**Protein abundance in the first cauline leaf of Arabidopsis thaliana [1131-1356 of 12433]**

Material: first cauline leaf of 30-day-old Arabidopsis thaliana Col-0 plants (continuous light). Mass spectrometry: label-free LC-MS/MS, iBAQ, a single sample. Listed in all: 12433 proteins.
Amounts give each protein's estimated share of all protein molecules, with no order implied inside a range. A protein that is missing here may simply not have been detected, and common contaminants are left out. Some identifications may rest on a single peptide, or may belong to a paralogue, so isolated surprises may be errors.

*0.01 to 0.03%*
AAO L-ascorbate oxidase
ABCI6 ABC transporter I family member 6, chloroplastic
ACBP6 Acyl-CoA-binding domain-containing protein 6
ACCT2 Acetyl-CoA acetyltransferase 2
ACO4 1-aminocyclopropane-1-carboxylate oxidase 4
ACS Acetyl-coenzyme A synthetase, chloroplastic/glyoxysomal
AHA11 ATPase 11, plasma membrane-type
AIP1-2 Actin-interacting protein 1-2
ALATS Alanine--tRNA ligase
ALDH6B2 Methylmalonate-semialdehyde dehydrogenase [acylating], mitochondrial
AMY3 Alpha-amylase 3, chloroplastic
APF2 Aspartyl protease family protein 2
APP2 Aminopeptidase P2
ARD3 Acireductone dioxygenase 3
ASD1 Alpha-L-arabinofuranosidase 1
ASP3 Aspartate aminotransferase 3, chloroplastic
AT1G03220
At1g07440 Tropinone reductase homolog At1g07440
At1g10590 At1g10590/F20B24_1
At1g13570 F-box/FBD/LRR-repeat protein At1g13570
At1g19130 RmlC-like jelly roll fold protein
At1g20050 Probable 3-beta-hydroxysteroid-Delta(8),Delta(7)-isomerase
At1g52360 Coatomer subunit beta'-2
At1g54500 At1g54500/F20D21_31
At1g62020 Coatomer subunit alpha-1
At1g66130 NAD(P)-binding Rossmann-fold superfamily protein
At1g77710 Ubiquitin-fold modifier 1
At1g78850 EP1-like glycoprotein 3
At2g03510 Expressed protein
At2g20690 Riboflavin synthase
At2g24420 AT2G24420 protein
At2g30620 Histone H1.2
At2g35810 Ureidoglycolate hydrolase
At2g39855 Uncharacterized protein
At2g41050 PQ-loop repeat family protein / transmembrane family protein
At3g01520 Universal stress protein A-like protein
At3g03100 Probable NADH dehydrogenase [ubiquinone] 1 alpha subcomplex subunit 12
At3g11710 Lysine--tRNA ligase, cytoplasmic
At3g12260 NADH dehydrogenase [ubiquinone] 1 alpha subcomplex subunit 6
At3g12345 (thale cress) hypothetical protein
At3g16850 Pectin lyase-like superfamily protein
At3g17940 Aldose 1-epimerase
AT3G23700
At3g57050 Cystathionine beta-lyase, chloroplastic
AT3G61820
At4g05400 At4g05400
At4g09620 Uncharacterized protein At4g09620
At4g10480 Nascent polypeptide-associated complex subunit alpha-like protein 4
At4g11175 Translation initiation factor IF-1, chloroplastic
At4g13360 3-hydroxyisobutyryl-CoA hydrolase-like protein 3, mitochondrial
At4g22670 FAM10 family protein At4g22670
At4g27700 Rhodanese-like domain-containing protein 14, chloroplastic
At4g37550 Acetamidase/Formamidase family protein
AT4G38810
At5g11770 NADH dehydrogenase [ubiquinone] iron-sulfur protein 7, mitochondrial
At5g13030 Selenoprotein O
At5g14590 Isocitrate dehydrogenase [NADP], chloroplastic/mitochondrial
At5g15320 ATP synthase E chain
At5g16450 Putative 4-hydroxy-4-methyl-2-oxoglutarate aldolase 2
At5g17530 phosphoglucomutase (alpha-D-glucose-1,6-bisphosphate-dependent)
At5g19440 NAD-dependent epimerase/dehydratase domain-containing protein
At5g38980 At5g38980
At5g39410 Probable mitochondrial saccharopine dehydrogenase-like oxidoreductase At5g39410
At5g44720 (thale cress) hypothetical protein
At5g45170 Haloacid dehalogenase-like hydrolase (HAD) superfamily protein
At5g47840 Adenylate kinase 2, chloroplastic
At5g52190 At5g52190
At5g52970 Thylakoid lumenal 15.0 kDa protein 2, chloroplastic
At5g55450 (thale cress) hypothetical protein
At5g57040 VOC domain-containing protein
At5g64460 Phosphoglycerate mutase-like protein 1
ATTI3 Defensin-like protein 194
ATTLL1
BCCP1 Biotin carboxyl carrier protein of acetyl-CoA carboxylase 1, chloroplastic
BXL4 Beta-D-xylosidase 4
CAM6 Calmodulin-6
CCT3 T-complex protein 1 subunit gamma
CCT4 T-complex protein 1 subunit delta
CCT6B T-complex protein 1 subunit zeta 2
CCT7 T-complex protein 1 subunit eta
CCT8 T-complex protein 1 subunit theta
CLPR1 ATP-dependent Clp protease proteolytic subunit-related protein 1, chloroplastic
CML27 Probable calcium-binding protein CML27
CP29A 29 kDa ribonucleoprotein, chloroplastic
CPFTSY Cell division protein FtsY homolog, chloroplastic
CRK9 Putative cysteine-rich receptor-like protein kinase 9
CURT1C Protein CURVATURE THYLAKOID 1C, chloroplastic
CUT1 3-ketoacyl-CoA synthase 6
CYCLASE3 Cyclase-like protein 3
CYP19-4 Peptidyl-prolyl cis-trans isomerase CYP19-4
CYP83B1 Cytochrome P450 83B1
CYP97B3 Cytochrome P450 97B3, chloroplastic
CYTC-1 Cytochrome c-1
DAAT D-amino-acid transaminase, chloroplastic
DEGP8 Protease Do-like 8, chloroplastic
DHS2 Phospho-2-dehydro-3-deoxyheptonate aldolase 2, chloroplastic
DJ1F DJ-1 protein homolog F
DRT101 Phosphoacetylglucosamine mutase
DVR Divinyl chlorophyllide a 8-vinyl-reductase, chloroplastic
EGC2 EG45-like domain containing protein 2
EGY2 Probable zinc metalloprotease EGY2, chloroplastic
emb2734
ENODL15 Early nodulin-like protein 15
ERD15 Protein EARLY RESPONSIVE TO DEHYDRATION 15
FAX3 Protein FATTY ACID EXPORT 3, chloroplastic
FDC1 Ferredoxin C 1, chloroplastic
FLA1 Fasciclin-like arabinogalactan protein 1
GAMMACA1 Gamma carbonic anhydrase 1, mitochondrial
GAPC2 Glyceraldehyde-3-phosphate dehydrogenase GAPC2, cytosolic
GATA Glutamyl-tRNA(Gln) amidotransferase subunit A, chloroplastic/mitochondrial
GDH1 Glutamate dehydrogenase 1
GGR Heterodimeric geranylgeranyl pyrophosphate synthase small subunit, chloroplastic
GLPK Glycerol kinase
GLX2-2 Hydroxyacylglutathione hydrolase cytoplasmic
GMII Alpha-mannosidase 2
GRXS14 Monothiol glutaredoxin-S14, chloroplastic
GSDA Guanosine deaminase
HEXO3 Beta-hexosaminidase 3
HIR2 Hypersensitive-induced response protein 2
HISN8 Histidinol dehydrogenase, chloroplastic
HP30-1 Chloroplastic import inner membrane translocase subunit HP30-1
IBI1 Aspartate--tRNA ligase 2, cytoplasmic
IDH2 Isocitrate dehydrogenase [NAD] regulatory subunit 2, mitochondrial
IMPA1 Importin subunit alpha-1
ISPD 2-C-methyl-D-erythritol 4-phosphate cytidylyltransferase, chloroplastic
ISPH 4-hydroxy-3-methylbut-2-enyl diphosphate reductase, chloroplastic
ISS1 Aromatic aminotransferase ISS1
LHCA6 Photosystem I chlorophyll a/b-binding protein 6, chloroplastic
LOG8 Cytokinin riboside 5'-monophosphate phosphoribohydrolase LOG8
LTPG13 Non-specific lipid transfer protein GPI-anchored 13
LYM1 LysM domain-containing GPI-anchored protein 1
LYM2 LysM domain-containing GPI-anchored protein 2
MPC1 Mitochondrial pyruvate carrier 1
MPK3 Mitogen-activated protein kinase 3
MVD1 Diphosphomevalonate decarboxylase MVD1, peroxisomal
ndhF NAD(P)H-quinone oxidoreductase subunit 5, chloroplastic
ndhJ NAD(P)H-quinone oxidoreductase subunit J, chloroplastic
NEET CDGSH iron-sulfur domain-containing protein NEET
NIFS1 Cysteine desulfurase, mitochondrial
NMT1 Phosphoethanolamine N-methyltransferase 1
NMT2 Phosphoethanolamine N-methyltransferase 2
NMT3 Phosphoethanolamine N-methyltransferase 3
NQR NADPH:quinone oxidoreductase
NTF2A Nuclear transport factor 2A
NUDT7 Nudix hydrolase 7
OHP2 Light-harvesting complex-like protein OHP2, chloroplastic
OST48 Dolichyl-diphosphooligosaccharide--protein glycosyltransferase 48 kDa subunit
PAB4 Polyadenylate-binding protein 4
PAC1 Proteasome subunit alpha type-4-A
PAP10 Purple acid phosphatase 10
PAP13 Probable plastid-lipid-associated protein 13, chloroplastic
PAP2 Probable plastid-lipid-associated protein 2, chloroplastic
PBC1 Proteasome subunit beta type-3-A
PDC2 Pyruvate decarboxylase 2
PDH-E1 ALPHA Pyruvate dehydrogenase E1 component subunit alpha-3, chloroplastic
PDIL2-3 Protein disulfide-isomerase 2-3
PER42 Peroxidase 42
PGR5 Protein PROTON GRADIENT REGULATION 5, chloroplastic
PKP1 Plastidial pyruvate kinase 1, chloroplastic
PLC2 Phosphoinositide phospholipase C 2
PME44 Probable pectinesterase/pectinesterase inhibitor 44
PNP1 Polyribonucleotide nucleotidyltransferase 1, chloroplastic
PNSL3 Photosynthetic NDH subunit of lumenal location 3, chloroplastic
PPD3 PsbP domain-containing protein 3, chloroplastic
PPH1 Protein phosphatase 2C 57
PRA1B2 PRA1 family protein B2
PYR1 Abscisic acid receptor PYR1
PYRE-F Uridine 5'-monophosphate synthase
RABC1 Ras-related protein RABC1
RABD2B Ras-related protein RABD2b
RBP45B Polyadenylate-binding protein RBP45B
RBP45C Polyadenylate-binding protein RBP45C
RD19A Cysteine protease RD19A
RH38 DEAD-box ATP-dependent RNA helicase 38
RPL13 Large ribosomal subunit protein uL13c
RPL14A Large ribosomal subunit protein eL14z
RPL18 Large ribosomal subunit protein uL18c
rpl20 Large ribosomal subunit protein bL20c
rpl23-A Large ribosomal subunit protein uL23cz/uL23cy
RPL32B Large ribosomal subunit protein eL32y
RPL34A Large ribosomal subunit protein eL34z
RPL6A Large ribosomal subunit protein eL6z
RPN10 26S proteasome non-ATPase regulatory subunit 4 homolog
RPN2A 26S proteasome non-ATPase regulatory subunit 1 homolog A
RPS12A Small ribosomal subunit protein eS12z
RPS20 Small ribosomal subunit protein bS20c
RPS3A Small ribosomal subunit protein uS3z
RPT2A 26S proteasome regulatory subunit 4 homolog A
RPT4A 26S proteasome regulatory subunit 10B homolog A
RTNLB2 Reticulon-like protein B2
SAM2 S-adenosylmethionine synthase 2
SBE2.2 1,4-alpha-glucan-branching enzyme 2-2, chloroplastic/amyloplastic
SCPL8 Serine carboxypeptidase-like 8
SDF2 Stromal cell-derived factor 2-like protein
SDH5 Succinate dehydrogenase subunit 5, mitochondrial
SDR1 (+)-neomenthol dehydrogenase
SGT1B Protein SGT1 homolog B
SMD3B Small nuclear ribonucleoprotein SmD3b
SOQ1 Protein SUPPRESSOR OF QUENCHING 1, chloroplastic
SOT16 Cytosolic sulfotransferase 16
SOT17 Cytosolic sulfotransferase 17
SOX Sulfite oxidase
SPR1 Protein SPIRAL1
SPS1 Sucrose-phosphate synthase 1
SS1 Starch synthase 1, chloroplastic/amyloplastic
SSU1 3-isopropylmalate dehydratase small subunit 1
STR1 Thiosulfate/3-mercaptopyruvate sulfurtransferase 1, mitochondrial
STR10 Rhodanese-like domain-containing protein 10
SUMO1 Small ubiquitin-related modifier 1
SUS1 Sucrose synthase 1
SYNC1 Asparagine--tRNA ligase, cytoplasmic 1
TGD2 Protein TRIGALACTOSYLDIACYLGLYCEROL 2, chloroplastic
THRRS Threonine--tRNA ligase, mitochondrial 1
TIF3K1 Eukaryotic translation initiation factor 3 subunit K
TIP2-2 Probable aquaporin TIP2-2
TMN9 Transmembrane 9 superfamily member 9
TSB2 Tryptophan synthase beta chain 2, chloroplastic
TSN1 Ribonuclease TUDOR 1
UBA1 Ubiquitin-activating enzyme E1 1
UBC36 Ubiquitin-conjugating enzyme E2 36
UP3 Stress-response A/B barrel domain-containing protein UP3
VAMP711 Vesicle-associated membrane protein 711
VSR4 Vacuolar-sorting receptor 4
Y3IP1 Ycf3-interacting protein 1, chloroplastic
YCF37
ycf4 Photosystem I assembly protein Ycf4